EPA

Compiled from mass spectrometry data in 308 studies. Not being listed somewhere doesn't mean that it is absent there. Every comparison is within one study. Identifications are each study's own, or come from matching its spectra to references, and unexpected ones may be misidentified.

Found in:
- blood plasma (Homo sapiens) — 34 studies
- blood serum (Homo sapiens) — 28 studies
- blood serum (Mus musculus) — 26 studies
- feces (Mus musculus) — 23 studies
- liver (Mus musculus) — 21 studies
- feces (Homo sapiens) — 13 studies
- blood plasma (Mus musculus) — 8 studies
- blood serum (Rattus norvegicus) — 8 studies
- cecal contents (Mus musculus) — 6 studies
- colon contents (Mus musculus) — 5 studies
- colon (Mus musculus) — 4 studies
- blood serum (Bos taurus) — 3 studies
- cecal contents (Gallus gallus) — 3 studies
- heart (Mus musculus) — 3 studies
- gastrocnemius muscle (Mus musculus) — 3 studies
- liver (Rattus norvegicus) — 3 studies
- blood plasma (Bos taurus) — 2 studies
- blood serum (Gallus gallus) — 2 studies
- breast milk (Homo sapiens) — 2 studies
- tumor-associated macrophages (Mus musculus) — 2 studies
- skeletal muscle (Mus musculus) — 2 studies
- quadriceps muscle (Mus musculus) — 2 studies
- brain (Mus musculus) — 2 studies
- liver (Oncorhynchus mykiss) — 2 studies
- blood plasma (Rattus norvegicus) — 2 studies
- feces (Rattus norvegicus) — 2 studies
- blood serum (Sus scrofa) — 2 studies
- blood plasma (Sus scrofa) — 2 studies
- coral fragment (Acropora digitifera) — 1 study
- intestinal contents (Acrossocheilus fasciatus) — 1 study
- skin (Ahaetulla prasina) — 1 study
- larva (Anisakis simplex) — 1 study
- whole body (Anopheles coluzzii with Plasmodium falciparum) — 1 study
- liver (Bos grunniens) — 1 study
- colostrum (Bos taurus) — 1 study
- blood serum (Canis lupus familiaris) — 1 study
- liver (Capra hircus) — 1 study
- visceral mass (Corbicula fluminea) — 1 study
- cultured cells (Coscinodiscus radiatus) — 1 study
- cultured cells (Coscinodiscus radiatus with Marinobacter sp. CS1) — 1 study
- cultured cells (Coscinodiscus radiatus with Mameliella sp. CS4) — 1 study
- sperm (Crassostrea gigas) — 1 study
- oocytes (Crassostrea gigas) — 1 study
- hindgut (Cyprinus carpio) — 1 study
- hindgut (Cyprinus carpio with Aeromonas hydrophila) — 1 study
- blood plasma (Equus caballus) — 1 study
- feces (Felis catus) — 1 study
- lung (Gallus gallus) — 1 study
- lung (Gallus gallus with Avian orthoavulavirus 1) — 1 study
- blood plasma (Gallus gallus) — 1 study
- blood plasma (Gallus gallus with Mycoplasma synoviae) — 1 study
- seminal plasma (Gallus gallus) — 1 study
- jejunal contents (Gallus gallus) — 1 study
- HD11 cells (Gallus gallus) — 1 study
- liver (Gallus gallus) — 1 study
- HEK293 cells (Homo sapiens) — 1 study
- liver (Homo sapiens) — 1 study
- saliva (Homo sapiens) — 1 study
- HONE-1 cells (Homo sapiens) — 1 study
- HCCLM3 cells (Homo sapiens) — 1 study
- colorectal tumor (Homo sapiens) — 1 study
- vaginal secretion (Homo sapiens) — 1 study
- HCT116 cells (Homo sapiens) — 1 study
- Huh7 cells (Homo sapiens) — 1 study
- H1792 cells (Homo sapiens) — 1 study
- colostrum (Homo sapiens) — 1 study
- stomach (Homo sapiens) — 1 study
- diabetic foot ulcer (Homo sapiens with Staphylococcus aureus) — 1 study
- colon (Homo sapiens) — 1 study
- platelets (Homo sapiens) — 1 study
- THLE-2 cells (Homo sapiens) — 1 study
- left atrial appendage (Homo sapiens) — 1 study
- cerebrospinal fluid (Homo sapiens) — 1 study
- skin fibroblasts (Homo sapiens) — 1 study
- tear fluid (Homo sapiens) — 1 study
- seminal plasma (Homo sapiens) — 1 study
- kidney (Homo sapiens) — 1 study
- biliary organoids (Homo sapiens) — 1 study
- AGS cells (Homo sapiens with Helicobacter pylori) — 1 study
- AGS cells (Homo sapiens with Helicobacter pylori with Latilactobacillus sakei) — 1 study
- AGS cells (Homo sapiens) — 1 study
- breast (Homo sapiens) — 1 study
- bronchial epithelial lining fluid (Homo sapiens) — 1 study
- sputum (Homo sapiens) — 1 study
- Ramos cells (Homo sapiens) — 1 study
- B cells (Homo sapiens with Human gammaherpesvirus 4) — 1 study
- PC-3M cells (Homo sapiens) — 1 study
- skin (Homo sapiens) — 1 study
- patient-derived xenograft tumor (Homo sapiens with Mus musculus) — 1 study
- breast tumor (Homo sapiens) — 1 study
- meconium (Homo sapiens) — 1 study
- HepaRG cells (Homo sapiens) — 1 study
- hepatocytes (Homo sapiens) — 1 study
- uterine fluid (Homo sapiens) — 1 study
- MCF-7 cells (Homo sapiens) — 1 study
- MDA-MB-231 cells (Homo sapiens) — 1 study
- activated T cells (Homo sapiens) — 1 study
- glioblastoma xenograft (Homo sapiens with Mus musculus) — 1 study
- follicular fluid (Homo sapiens) — 1 study
- pancreas (Homo sapiens) — 1 study
- Panc 10.05 cells (Homo sapiens) — 1 study
- ISE6 cells (Ixodes scapularis) — 1 study
- ISE6 cells (Ixodes scapularis with Anaplasma phagocytophilum) — 1 study
- ISE6 cells (Ixodes scapularis with Borrelia burgdorferi) — 1 study
- ISE6 cells (Ixodes scapularis with Rickettsia buchneri) — 1 study
- colon (Macaca fascicularis) — 1 study
- feces (Manis javanica with Manis pentadactyla) — 1 study
- intestinal contents (Micropterus salmoides) — 1 study
- glioblastoma (Mus musculus) — 1 study
- bone marrow-derived dendritic cells (Mus musculus) — 1 study
- duodenal contents (Mus musculus) — 1 study
- jejunal contents (Mus musculus) — 1 study
- ileal contents (Mus musculus) — 1 study
- testis (Mus musculus) — 1 study
- femur (Mus musculus) — 1 study
- group 2 innate lymphoid cells (Mus musculus) — 1 study
- hepatocellular carcinoma (Mus musculus) — 1 study
- feces (Mus musculus with Rhizopus microsporus) — 1 study
- RAW264.7 cells (Mus musculus) — 1 study
- medial prefrontal cortex (Mus musculus) — 1 study
- feces (Mus musculus with Limosilactobacillus fermentum) — 1 study
- hippocampus (Mus musculus) — 1 study
- 4T1 tumor (Mus musculus) — 1 study
- intestinal contents (Mus musculus) — 1 study
- MSIE cells (Mus musculus) — 1 study
- intestine (Mus musculus) — 1 study
- lung (Mus musculus) — 1 study
- brown adipocytes (Mus musculus) — 1 study
- gut contents (Mus musculus) — 1 study
- stomach (Mus musculus) — 1 study
- microglia (Mus musculus) — 1 study
- epididymal white adipose tissue (Mus musculus) — 1 study
- visceral white adipose tissue (Mus musculus) — 1 study
- embryonic stem cells (Mus musculus) — 1 study
- prostate (Mus musculus) — 1 study
- placenta (Mus musculus) — 1 study
- fetal serum (Mus musculus) — 1 study
- cerebral cortex (Mus musculus) — 1 study
- embryonic fibroblasts (Mus musculus) — 1 study
- uterus (Mus musculus) — 1 study
- bone marrow-derived macrophages (Mus musculus) — 1 study
- striatum (Mus musculus) — 1 study
- articular cartilage (Mus musculus) — 1 study
- bone marrow stromal cells (Mus musculus) — 1 study
- bone marrow monocytes (Mus musculus) — 1 study
- longissimus dorsi muscle (Oryctolagus cuniculus) — 1 study
- abdominal aorta (Oryctolagus cuniculus) — 1 study
- blood serum (Ovis aries) — 1 study
- longissimus dorsi muscle (Ovis aries) — 1 study
- feces (Panthera tigris altaica) — 1 study
- brain (Rattus norvegicus) — 1 study
- colon (Rattus norvegicus) — 1 study
- cecal content (Rattus norvegicus) — 1 study
- lung (Rattus norvegicus) — 1 study
- kidney (Rattus norvegicus) — 1 study
- intestinal contents (Rattus norvegicus) — 1 study
- left ventricle (Rattus norvegicus) — 1 study
- hepatocytes (Rattus norvegicus) — 1 study
- gill (Scapharca subcrenata) — 1 study
- intestinal contents (Siniperca chuatsi) — 1 study
- embryo (Strongylocentrotus purpuratus) — 1 study
- biceps femoris muscle (Sus scrofa) — 1 study
- feces (Sus scrofa) — 1 study
- jejunum (Sus scrofa) — 1 study
- cultured cells (Tetraselmis chuii) — 1 study
- leaf (Undaria pinnatifida) — 1 study

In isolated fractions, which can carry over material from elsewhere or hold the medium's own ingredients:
- cultured cells, culture medium (Acinetobacter lwoffii) — 1 study
- duodenum, mucus (Camelus bactrianus) — 1 study
- jejunum, mucus (Camelus bactrianus) — 1 study
- ileum, mucus (Camelus bactrianus) — 1 study
- cultured cells, culture medium (Coscinodiscus radiatus) — 1 study
- cultured cells, culture medium (Coscinodiscus radiatus with Marinobacter sp. CS1) — 1 study
- cultured cells, culture medium (Coscinodiscus radiatus with Mameliella sp. CS4) — 1 study
- PANC-1 cells, culture medium (Homo sapiens) — 1 study
- Ect1/E6E7 cells, culture medium (Homo sapiens) — 1 study
- Ect1/E6E7 cells, culture medium (Homo sapiens with Acinetobacter lwoffii) — 1 study
- platelets, releasate (Homo sapiens) — 1 study
- proximal colon, mucus (Mus musculus) — 1 study
- mid colon, mucus (Mus musculus) — 1 study
- distal colon, mucus (Mus musculus) — 1 study

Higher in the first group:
- blood plasma of patients with sepsis-associated acute kidney injury receiving continuous renal replacement therapy | non-survivors vs survivors, after 72 h of CRRT | 3.4-fold (n=22)
- human EDTA blood plasma from adults in HLA-identical sibling stem cell transplant pairs | transplant recipients at acute GVHD onset vs healthy sibling donors | 2-fold (n=26)
- venous blood serum of healthy adult men | natural bodybuilders vs untrained men, at rest | 2.8-fold (n=7)
- serum of male C57BL/6 mice | intratracheal LPS (8 h) vs saline | 2.3-fold (n=5)
- blood serum of Sprague Dawley rats | doxorubicin-induced heart failure vs healthy control | 3.1-fold (n=8)
- serum of adult COVID-19 patients without major comorbidities | critical vs asymptomatic COVID-19 | 4.6-fold (n=5)
- serum of adult COVID-19 patients without major comorbidities | fatal vs asymptomatic COVID-19 | 2-fold (n=16)
- blood serum of Holstein dairy cattle | lactating cows vs heifers, both under normal conditions | 1.6-fold (n=6)
- colonic contents of mice | antibiotic cocktail vs none, both with DHA | 2.3-fold (n=6)
- colonic contents of mice | vancomycin vs none, both with DHA | 1.8-fold (n=6)
- cells of the diatom Coscinodiscus radiatus RCC 7277 (intracellular metabolites) | old vs young cells, both in control medium for 3 days | 2.1-fold (n=5)
- cells of the diatom Coscinodiscus radiatus RCC 7277 (intracellular metabolites) | Marinobacter sp. CS1 filtrate vs control medium, young cells | 2.7-fold (n=5)
- cells of the diatom Coscinodiscus radiatus RCC 7277 (intracellular metabolites) | Mameliella sp. CS4 filtrate vs control medium, young cells | 2.6-fold (n=5)
- feces of pet cats | alimentary small cell lymphoma vs healthy | 8.6-fold (n=11)
- feces of male BALB/c mice | paeonol 50 mg/kg vs vehicle, both with 3% DSS colitis | 1.7-fold (n=7)
- human feces | inflammatory bowel disease vs healthy controls | 4.5-fold (n=43)
- kidney of Sprague-Dawley rats | podophyllotoxin (20 mg/kg/day) vs control | 1.5-fold (n=7)
- liver of young male C57BL/6J mice | 2-h nighttime restricted feeding vs ad libitum regular diet | 2.2-fold (n=5)
- liver of young male C57BL/6J mice | 30% cellulose fiber diet vs regular diet | 3.1-fold (n=5)
- liver tissue of mice with MAFLD-associated hepatocellular carcinoma | intermittent fasting vs control | 1.5-fold (n=5)
- supernatant (releasate) of washed platelets isolated from blood of healthy human donors | thrombin 1 U/ml (5 min) vs unstimulated | 2.3-fold (n=5)
- supernatant (releasate) of washed platelets isolated from blood of healthy human donors | collagen-related peptide 5 µg/ml (5 min) vs unstimulated | 2.4-fold (n=5)
- dorsolateral prostate lobes of 24-week-old FVB mice | Hi-MYC vs wild type, both on control diet | 1.7-fold (n=6)
- dorsolateral prostate lobes of 24-week-old FVB mice | Hi-MYC vs wild type, both on high-fat diet | 2-fold (n=6)
- human Ramos Burkitt lymphoma cells | oligomycin (1 µM overnight) vs untreated, BCR knockout | 2.6-fold (n=4)
- skin biopsies from the lower leg of older human adults | acute wound edge day 7 vs unwounded skin | 7.7-fold (n=13)
- skin biopsies from the lower leg of older human adults | acute wound edge day 7 vs day 1 | 4.8-fold (n=13)
- skin biopsies from the lower leg of older human adults | chronic venous ulcer edge vs unwounded skin | 3.6-fold (n=9)

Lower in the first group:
- human blood plasma | hepatocellular carcinoma vs healthy donors | 2.1-fold (n=35)
- blood serum of adult female C57BL/6 mice | 150 g/kg wheat germ extract diet vs control diet (12 weeks) | 1.6-fold (n=8)
- blood serum of male C57BL/6 mice | high-fat diet (NAFLD) vs standard chow, 12 weeks | 3.9-fold (n=9)
- blood serum of Sprague Dawley rats | high-dose shengxian decoction vs untreated, both with doxorubicin-induced heart failure | 1.8-fold (n=8)
- serum of Sprague-Dawley rats | high-fat diet vs normal chow diet | 1.6-fold (n=6)
- blood serum of 7-week-old female C57BL/6 mice | Charles River (hyperparasitemia-susceptible) vs Jackson (resistant) vendor mice | 1.7-fold (n=6)
- blood serum of Holstein dairy cattle | heifers vs growing heifers, both under normal conditions | 1.5-fold (n=6)
- human blood serum | liver cirrhosis vs healthy | 1.6-fold (n=26)
- cells of the diatom Skeletonema costatum RCC75 from batch cultures | salinity 60 PSU vs 35 PSU (27 h osmotic stress vs control) | 2.4-fold (n=4)
- immortalized mouse embryonic fibroblasts (Pkm2 floxed, Cre-ER) | Pkm2 knockout (4-hydroxytamoxifen-induced Cre-ER) vs wild type | 1.8-fold (n=4)
- feces of male C57BL/6N mice | 1% mucin in drinking water (1 month) vs normal water | 1.9-fold (n=5)
- feces of male BALB/c mice | 3% DSS colitis (7 days) vs untreated control | 2.8-fold (n=8)
- hearts of 15-week-old male FVB mice | ERRα knockout vs wild type | 1.5-fold (n=8)
- whole larvae of the parasitic nematode Anisakis simplex | L4 larvae (from dolphin) vs L3 larvae (from hake) | 1.6-fold (n=4)
- liver of male C57BL/6J mice | carbon tetrachloride-induced acute liver injury vs olive oil control | 5.7-fold (n=7)
- liver of mice | high-fat diet vs control diet | 2.1-fold (n=3)
- microglia sorted from brains of postnatal day 21 CD1 mice | maternal n-3 PUFA deficient diet vs n-3 sufficient diet | 3.3-fold (n=4)
- pancreatic tissue from patients with pancreatic ductal adenocarcinoma | PDAC tumor vs non-tumor pancreatic tissue | 4.7-fold (n=33)

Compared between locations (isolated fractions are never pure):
- brain tissue (cortex, hippocampus and thalamus) of male C57BL/6J mice | ipsilateral vs contralateral hemisphere, 4 weeks after stroke | 2-fold higher (n=7)